**PI 18:1_22:5**

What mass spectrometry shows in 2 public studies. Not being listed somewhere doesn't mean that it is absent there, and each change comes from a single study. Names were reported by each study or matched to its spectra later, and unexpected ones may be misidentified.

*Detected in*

  skeletal muscle satellite cells (Ovis aries): 1 study

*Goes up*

  TOFA (8 h) vs DMSO [SV40 large T-immortalized mouse embryonic fibroblasts]: 2.1x (n=3)
  TOFA plus erastin vs erastin alone (8 h) [SV40 large T-immortalized mouse embryonic fibroblasts]: 2.2x (n=3)